# Lipids detected by positive-mode reverse-phase LC-MS in plasma of lymphoma patients before CAR T-cell therapy who later achieved complete response

The samples are pre-infusion plasma from patients with relapsed or refractory large B-cell lymphoma who were about to receive anti-CD19 CAR T cells as standard of care and later reached a complete response. Anti-CD19 CAR T cells are patient T cells engineered to recognise the B-cell surface protein CD19 and kill lymphoma cells. Lipids were profiled by untargeted reverse-phase LC-MS in positive ion mode.

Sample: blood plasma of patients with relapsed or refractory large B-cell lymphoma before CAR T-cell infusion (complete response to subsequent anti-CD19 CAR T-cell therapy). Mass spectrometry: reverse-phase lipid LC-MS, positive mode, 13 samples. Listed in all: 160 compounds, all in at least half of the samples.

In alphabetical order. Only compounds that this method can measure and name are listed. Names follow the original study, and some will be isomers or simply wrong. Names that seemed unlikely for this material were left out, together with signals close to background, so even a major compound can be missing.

CAR 10:0
CAR 18:0
CAR 18:1
CAR 18:2
CAR 2:0
CAR 4:0
CAR 8:0
CE 16:1
CE 18:2
CE 18:3
CE 20:2
CE 20:3
CE 20:4
CE 20:5
CE 22:6
Cer 18:1/18:0
Cer 37:1;O2
Cer 38:2;O2
Cer 39:1
Cer 40:0
Cer 40:1
Cer 40:2;O2
Cer 41:1
Cer 42:0
Cer 42:1
Cer 42:2;O2
Cer 43:1
Cer 44:1;O2
Cer 44:2
Cholesterol
DG 35:1
GlcCer 36:1;O2
GlcCer 42:1;O2
GM3 18:1;O2/16:0
GM3 18:1;O2/18:0
GM3 38:1;O2
Hex3Cer 34:1;O2
LacCer 18:1;O2/16:0
LacCer 18:1;O2/18:0
LPC 14:0
LPC 15:0
LPC 16:0
LPC 16:1
LPC 17:0
LPC 17:1
LPC 18:0
LPC 18:2
LPC 20:0
LPC 20:1
LPC 20:2
LPC 20:4
LPC O-18:1
LPC P-18:0
LPE 16:0
LPE 18:0
LPE 18:2
LPE 22:6
PC 31:0
PC 32:0
PC 32:1
PC 32:2
PC 33:1
PC 33:2
PC 35:2
PC 35:4
PC 36:1
PC 36:2
PC 36:3
PC 38:2
PC 38:4
PC 38:5
PC 38:6
PC 40:6
PC 40:7
PC 40:8
PC 42:10
PC O-32:0
PC O-32:1
PC P-30:0
PE 36:4
PE O-34:3
PE O-38:4
PE O-38:5
PE O-40:6
PE O-40:7
SM 32:0;O2
SM 32:1;O2
SM 32:2;O2
SM 33:1;O2
SM 34:0;O2
SM 34:1;O2
SM 34:2;O2
SM 36:1;O2
SM 36:2;O2
SM 36:3;O2
SM 38:1;O2
SM 40:1;O2
SM 40:2
SM 41:1;O2
SM 42:1;O2
SM 42:2;O2
SM 42:3
TG 16:0_16:1_18:2
TG 40:1
TG 42:0
TG 42:1
TG 42:2
TG 44:0
TG 44:1
TG 44:2
TG 45:0
TG 46:0
TG 46:1
TG 46:2
TG 46:3
TG 46:4
TG 47:0
TG 47:3
TG 48:0
TG 48:3
TG 48:4
TG 49:1
TG 49:2
TG 49:3
TG 50:1
TG 50:5
TG 51:0
TG 51:1
TG 51:2
TG 51:4
TG 51:5
TG 52:1
TG 52:5
TG 52:6
TG 52:7
TG 53:2
TG 53:3
TG 53:4
TG 54:1
TG 54:2
TG 54:3
TG 54:6
TG 55:3
TG 55:4
TG 55:5
TG 55:7
TG 56:1
TG 56:2
TG 56:3
TG 56:4
TG 56:5
TG 56:6
TG 56:9
TG 57:6
TG 57:8
TG 58:10
TG 58:11
TG 58:6
TG 58:7
TG 60:6

Neutral lipids form the largest group of annotations, chiefly triglycerides spanning a wide range of chain lengths and cholesteryl esters, which are the main cargo of plasma lipoproteins. Sphingomyelins, ceramides, lysophosphatidylcholines and a series of short- to long-chain acylcarnitines were also detected.